# Positive-mode metabolite profiles across flowers and leaves of Salix songarica from Shihezi and Wusu

Flowers and leaves of the willow Salix songarica were sampled at two sites in Xinjiang, China, Shihezi and Wusu, and analysed by untargeted reversed-phase LC–MS in positive ionization mode. The profile shows how each compound is distributed across the four combinations of tissue and origin. Site differences can stem from climate, soil, genotype and collection timing.

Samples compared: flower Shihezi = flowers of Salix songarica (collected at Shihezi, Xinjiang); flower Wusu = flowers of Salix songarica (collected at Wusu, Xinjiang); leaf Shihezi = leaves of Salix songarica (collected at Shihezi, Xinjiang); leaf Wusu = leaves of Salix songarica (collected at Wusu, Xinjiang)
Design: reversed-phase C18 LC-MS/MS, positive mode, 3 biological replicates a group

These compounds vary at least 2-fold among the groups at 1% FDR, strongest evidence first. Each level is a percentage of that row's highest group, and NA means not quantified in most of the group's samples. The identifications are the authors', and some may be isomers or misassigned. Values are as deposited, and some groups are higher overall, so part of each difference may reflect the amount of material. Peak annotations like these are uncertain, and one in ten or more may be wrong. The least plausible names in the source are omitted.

5'-Methylthioadenosine — flower Shihezi = <1, flower Wusu = 6, leaf Shihezi = 100, leaf Wusu = 5
Phosphocholine — flower Shihezi = 100, flower Wusu = 35, leaf Shihezi = 2, leaf Wusu = 1
Ribose — flower Shihezi = 3, flower Wusu = 3, leaf Shihezi = 100, leaf Wusu = 7
Glutamine — flower Shihezi = 100, flower Wusu = 76, leaf Shihezi = 3, leaf Wusu = 60
Arginine — flower Shihezi = 1, flower Wusu = 6, leaf Shihezi = <1, leaf Wusu = 100
Asparagine — flower Shihezi = 100, flower Wusu = 43, leaf Shihezi = 4, leaf Wusu = 9
Aspartic acid — flower Shihezi = 72, flower Wusu = 75, leaf Shihezi = 9, leaf Wusu = 100
Chlorogenic acid — flower Shihezi = 34, flower Wusu = 9, leaf Shihezi = 9, leaf Wusu = 100
9,10,13-TriHODE — flower Shihezi = 100, flower Wusu = 28, leaf Shihezi = 16, leaf Wusu = 26
Asp-Glu — flower Shihezi = 100, flower Wusu = 82, leaf Shihezi = 30, leaf Wusu = 22
LPC 16:0 — flower Shihezi = 44, flower Wusu = 51, leaf Shihezi = 100, leaf Wusu = 18
LPC 18:2 — flower Shihezi = 100, flower Wusu = 88, leaf Shihezi = 65, leaf Wusu = 18
Asp-Phe — flower Shihezi = 18, flower Wusu = 38, leaf Shihezi = 100, leaf Wusu = 29
Serine — flower Shihezi = 100, flower Wusu = 51, leaf Shihezi = 17, leaf Wusu = 46
Abscisic acid — flower Shihezi = 17, flower Wusu = 21, leaf Shihezi = 64, leaf Wusu = 100
Taxifolin — flower Shihezi = 100, flower Wusu = 43, leaf Shihezi = 21, leaf Wusu = 43
Nicotianamine — flower Shihezi = 100, flower Wusu = 90, leaf Shihezi = 20, leaf Wusu = 18
Pantothenic acid — flower Shihezi = 100, flower Wusu = 36, leaf Shihezi = 37, leaf Wusu = 21
AMP — flower Shihezi = 100, flower Wusu = 49, leaf Shihezi = 23, leaf Wusu = 21
Hydroxyproline — flower Shihezi = 100, flower Wusu = 55, leaf Shihezi = 21, leaf Wusu = 22
Apigenin — flower Shihezi = 100, flower Wusu = 32, leaf Shihezi = 28, leaf Wusu = 21
Pyroglutamic acid — flower Shihezi = 100, flower Wusu = 57, leaf Shihezi = 30, leaf Wusu = 57
LPE 18:3 — flower Shihezi = 52, flower Wusu = 87, leaf Shihezi = 100, leaf Wusu = 32

Phosphocholine, asparagine and nicotianamine are much higher in flowers from both sites than in leaves. Some compounds are confined largely to a single leaf group, such as 5'-methylthioadenosine and ribose in Shihezi leaves and arginine in Wusu leaves. With only two sites, such origin-specific peaks cannot be tied to a particular environmental factor.